**Metabolites annotated in human HEK293T cells by positive-mode HILIC LC-MS**

HEK293T cells, a human embryonic kidney-derived line, were cultured in DMEM with dialyzed serum. Some plates were then labelled for 17 hours with uniformly 13C-labelled glucose, glutamine and acetate. Metabolites annotated from MS/MS spectra of unlabelled samples are listed here by name, without abundances.

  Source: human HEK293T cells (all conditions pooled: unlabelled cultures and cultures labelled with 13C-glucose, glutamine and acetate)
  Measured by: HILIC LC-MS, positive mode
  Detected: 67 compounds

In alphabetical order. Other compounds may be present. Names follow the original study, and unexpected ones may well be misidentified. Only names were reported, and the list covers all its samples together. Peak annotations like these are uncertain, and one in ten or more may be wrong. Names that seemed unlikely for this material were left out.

  1-Pyrroline-5-carboxylic acid
  2-Aminoadipic acid
  5'-Methylthioadenosine
  Adenine
  Adenosine
  ADMA
  Alanine
  AMP
  Arginine
  Argininosuccinic acid
  Asparagine
  Aspartic acid
  Betaine
  CAR 2:0
  CAR 8:0
  Carbamoylaspartic acid
  Carnitine
  Citrulline
  CMP
  Creatine
  Creatinine
  CTP
  Cystathionine
  Cystine
  Cytidine
  Fructose 1,6-bisphosphate
  Fructose 6-phosphate
  GDP-mannose
  Glucosamine 6-phosphate
  Glutamic acid
  Glutamine
  Glutathione
  Glycerol 3-phosphate
  Glycerophosphoethanolamine
  Glycine
  Guanine
  Guanosine
  Histidine
  Hypoxanthine
  IMP
  Inosine
  Leucine
  Malic acid
  Methionine
  N-Acetylaspartic acid
  N-Acetylneuraminic acid
  N6,N6,N6-Trimethyllysine
  N6-Acetyllysine
  Nicotinamide
  NMN
  Ophthalmic acid
  Pantothenic acid
  Phenylalanine
  Phosphocreatine
  Phosphoserine
  Proline
  Pyridoxal
  Pyroglutamic acid
  S-Adenosylhomocysteine
  SAICAR
  Serine
  Taurine
  Threonine
  Tryptophan
  Tyrosine
  UMP
  Valine

Positive mode picks up many amines and cationic compounds. These include carnitine and short- and medium-chain acylcarnitines, creatine and phosphocreatine, betaine, and modified lysines such as trimethyllysine and acetyllysine. Urea-cycle and arginine-related compounds (citrulline, argininosuccinic acid, asymmetric dimethylarginine) and the purine-synthesis intermediate SAICAR are also annotated.